# Pollinated versus unpollinated wild-type tomato ovaries two days after anthesis: metabolite changes

Wild-type Micro-Tom tomato flowers were either pollinated or left unpollinated, and their ovaries were collected two days after the flowers opened. Pollination and fertilization trigger fruit set, in which the ovary starts to grow into a fruit. Unpollinated ovaries do not develop further. Metabolites were profiled by gas chromatography–mass spectrometry.

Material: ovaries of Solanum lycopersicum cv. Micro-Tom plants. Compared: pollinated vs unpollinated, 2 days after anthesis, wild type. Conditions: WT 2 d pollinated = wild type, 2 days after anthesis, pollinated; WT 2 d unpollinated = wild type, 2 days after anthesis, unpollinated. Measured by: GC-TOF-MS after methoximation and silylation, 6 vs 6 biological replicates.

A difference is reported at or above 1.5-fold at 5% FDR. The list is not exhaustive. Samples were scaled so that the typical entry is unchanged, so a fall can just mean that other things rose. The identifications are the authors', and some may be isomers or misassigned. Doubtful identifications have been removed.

Of 87 compounds compared, 20 were higher and 13 lower in “WT 2 d pollinated” than in “WT 2 d unpollinated”.

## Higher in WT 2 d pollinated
metabolite	fold change	replicates agreeing	q
Trehalose	130-fold	6/6	0.004
Homoserine	28-fold	6/6	2e-07
Glutaric acid	11-fold	6/6	0.003
3-Amino-2-piperidone	7.6-fold	6/6	3e-07
Glucuronic acid	6.8-fold	6/6	6e-06
Glycine	6-fold	6/6	9e-07
Shikimic acid	5.6-fold	6/6	2e-07
Proline	4.6-fold	6/6	0.001
GABA	3.9-fold	6/6	4e-06
Xylose	3.6-fold	6/6	3e-06
Glucose	2.7-fold	6/6	7e-05
Alanine	2.6-fold	6/6	5e-05
Methionine	2.6-fold	6/6	1e-05
Leucine	2.5-fold	6/6	0.002
Ornithine	2.4-fold	6/6	0.0006
Threonic acid	2.2-fold	6/6	4e-06
Cysteine	2.1-fold	6/6	5e-05
Serine	2-fold	6/6	1e-05
Threonine	1.8-fold	6/6	3e-05
Isoleucine	1.5-fold	6/6	4e-05

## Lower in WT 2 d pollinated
metabolite	fold change	replicates agreeing	q
Stigmasterol	6.7-fold	6/6	2e-07
Raffinose	6.3-fold	6/6	5e-05
Asparagine	3.1-fold	6/6	4e-05
Galactinol	2.8-fold	6/6	4e-06
Phenylalanine	2.6-fold	6/6	6e-07
alpha-Tocopherol	2.3-fold	6/6	2e-05
Tryptophan	2.3-fold	6/6	1e-06
3-Cyanoalanine	2.2-fold	6/6	0.0002
beta-Sitosterol	2.2-fold	6/6	3e-05
Serotonin	2.1-fold	6/6	6e-07
Glucaric acid	1.9-fold	6/6	1e-05
Tyrosine	1.9-fold	6/6	4e-05
Allantoin	1.6-fold	6/6	6e-05

Early fruit set raises trehalose, glucose, glucuronic acid, shikimic acid and several amino acids, including glycine, proline, GABA and alanine. Raffinose, galactinol, stigmasterol, beta-sitosterol and the aromatic amino acids phenylalanine, tryptophan and tyrosine are lower.